Metabolites in leaves of field-grown selfheal (Prunella vulgaris) from a grassland biodiversity experiment

Leaves of selfheal, a low-growing herb of the mint family known for triterpenoid acids and phenolics, were collected at peak biomass in May from plots of a long-running grassland biodiversity experiment in Germany. The plots differ in how many plant species grow together. Freeze-dried leaves were extracted in aqueous methanol and profiled by untargeted reversed-phase LC-MS in positive ion mode, with compound names assigned computationally from fragmentation spectra.

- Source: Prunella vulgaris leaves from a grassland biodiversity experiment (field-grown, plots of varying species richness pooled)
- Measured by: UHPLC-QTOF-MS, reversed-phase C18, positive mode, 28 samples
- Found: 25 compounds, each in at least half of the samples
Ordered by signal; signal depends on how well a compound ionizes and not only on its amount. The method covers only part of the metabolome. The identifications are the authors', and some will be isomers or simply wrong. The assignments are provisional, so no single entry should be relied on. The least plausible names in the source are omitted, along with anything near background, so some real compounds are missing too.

1. Oleanolic acid
2. Quercetin 3-O-malonylglucoside
3. Kaempferol 3-O-rutinoside
4. Glutamic acid
5. LPC 16:0
6. Quercitrin
7. LPE 18:2
8. LPE 18:3
9. LPC 18:3
10. LPE 16:0
11. Aspartic acid
12. 13-HOTrE
13. Tyrosine
14. LPE 18:1
15. Abscisic acid glucose ester  seen in 24 of 28
16. Adenine
17. Pantothenic acid
18. Glutamine
19. 3-O-Feruloylquinic acid  seen in 26 of 28
20. Roseoside
21. 1-O-Sinapoylglucose  seen in 21 of 28
22. LPE 18:0
23. MGMG 18:2  seen in 17 of 28
24. gamma-Glu-Val  seen in 26 of 28
25. Ile-Pro  seen in 24 of 28

Two compound classes dominate: the pentacyclic triterpenoid oleanolic acid, well known from Prunella, and flavonol glycosides (quercetin 3-O-malonylglucoside, kaempferol 3-O-rutinoside, quercitrin).